Metabolites detected by positive-mode LC-MS in blood plasma from people with hepatitis B virus-related liver cancer

EDTA plasma was collected from patients with hepatocellular carcinoma that developed on chronic hepatitis B virus infection, as part of a study relating gut microbes and metabolism to the immune environment of the tumour. Reverse-phase liquid chromatography with positive electrospray ionization favours lipids, acylcarnitines, bile acids, amino acids and small peptides.

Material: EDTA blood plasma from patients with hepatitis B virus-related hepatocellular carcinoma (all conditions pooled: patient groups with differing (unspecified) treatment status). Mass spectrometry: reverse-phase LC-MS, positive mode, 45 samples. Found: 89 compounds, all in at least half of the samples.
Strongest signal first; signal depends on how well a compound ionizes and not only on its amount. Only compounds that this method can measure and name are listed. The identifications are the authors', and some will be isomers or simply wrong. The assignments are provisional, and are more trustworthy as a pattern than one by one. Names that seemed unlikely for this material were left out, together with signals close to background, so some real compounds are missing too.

PC 16:0_18:2; Glycochenodeoxycholic acid; Isoleucine; Glycocholic acid; LPC 20:4; Carnitine; CAR 2:0; SM 18:1;O2/16:1; Taurocholic acid; Uric acid; Glycoursodeoxycholic acid; 12,13-DiHOME; LPE 16:0; Isocitric acid; SM 33:1;O2; S1P; CAR 18:2; LPC 14:0; Biliverdin; CAR 10:1; CAR 18:1; CAR 8:1; CAR 14:1; Histidine; LPC 18:2; CAR 3:0; Deoxycarnitine; CAR 16:0.
CAR 12:1; CAR 8:0; Cholic acid; Cortisol; Ornithine; CAR 12:0; Octadecanedioic acid; SDMA; CAR 5:0; Asparagine; 2-Piperidone; gamma-Glu-Leu; CAR 4:0; Glutarylcarnitine; gamma-Glu-Thr; gamma-Glu-Phe; Val-Ser; CAR 6:0; Glycerophosphocholine; N6,N6,N6-Trimethyllysine; N2-Acetylornithine; Caffeine; Uracil; Trigonelline; 1-Methylhistidine; MG 15:0; Theophylline; Trp-Phe.
CAR 4:0;OH; Cotinine; Urocanic acid; Tyr-Glu; LPC 20:0: found in 39 of 45; Theobromine; 1-Methylinosine; N8-Acetylspermidine; Nonanoylcarnitine; Kynurenic acid; Suberoylcarnitine; FA 20:4; CAR 5:0;OH; Leu-Phe; Glycolithocholic acid: found in 31 of 45; Testosterone: found in 44 of 45; Ophthalmic acid: found in 44 of 45; N-Acetyltryptophan; Palmitoylethanolamide; 5'-Methylthioadenosine; Ergothioneine; N-Lactoyl-phenylalanine; Trp-Leu; Taurine: found in 44 of 45; Val-Asp; Hydroxycotinine: found in 44 of 45; Nicotinuric acid; Oleoyl ethanolamide: found in 38 of 45.
CAR DC10:0; N4-Acetylcytidine: found in 34 of 45; 7-Ketodeoxycholic acid: found in 35 of 45; 3-Hydroxyhippuric acid; Tyr-Phe: found in 36 of 45.

A phosphatidylcholine with palmitoyl and linoleoyl chains gives the strongest signal, and glycine-conjugated bile acids rank near the top. A long series of acylcarnitines is detected, which reflects fatty acid transport into mitochondria. Caffeine and its metabolites, trigonelline and cotinine come from diet and tobacco, and the patients may have differed in treatment status.